# Lipids in human SU-DHL-6 lymphoma cells after 500 nM imidazole ketone erastin versus DMSO (positive-ion lipidomics)

Imidazole ketone erastin (IKE) blocks system xc-, the transporter that imports cystine in exchange for glutamate. Losing this import depletes glutathione, lets lipid peroxides build up and drives ferroptosis. Human SU-DHL-6 diffuse large B cell lymphoma cells were treated with 500 nM IKE or the DMSO vehicle for 24 hours, and lipid extracts were profiled by positive-ion liquid chromatography–mass spectrometry.

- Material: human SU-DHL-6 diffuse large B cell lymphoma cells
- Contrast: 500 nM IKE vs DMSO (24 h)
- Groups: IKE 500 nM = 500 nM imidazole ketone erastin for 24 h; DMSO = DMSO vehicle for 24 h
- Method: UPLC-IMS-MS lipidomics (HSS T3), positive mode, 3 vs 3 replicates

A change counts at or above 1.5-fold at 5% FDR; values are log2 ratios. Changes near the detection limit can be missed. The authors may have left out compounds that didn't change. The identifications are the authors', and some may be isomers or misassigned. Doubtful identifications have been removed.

Of 39 compounds compared, none was higher and 10 lower in “IKE 500 nM” than in “DMSO”.

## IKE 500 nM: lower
Name	Log2 ratio	Consistent replicates
PC 20:4_20:4	-1.4	3/3
PC 16:1_20:4	-1.1	3/3
PC 42:10	-0.8	3/3
PC 42:5	-0.8	3/3
PC 16:0_22:6	-0.8	3/3
PC 38:1	-0.8	3/3
PC 32:2	-0.6	3/3
TG 16:1_16:1_18:2	-0.6	3/3
PC 14:0_16:0	-0.6	3/3
TG 16:1_16:1_20:4	-0.6	3/3

Phosphatidylcholines dominate the decreases, led by species carrying arachidonoyl or docosahexaenoyl chains such as PC 20:4_20:4, PC 16:1_20:4 and PC 16:0_22:6. A few triglycerides also fell. The table covers a preselected set of annotated features.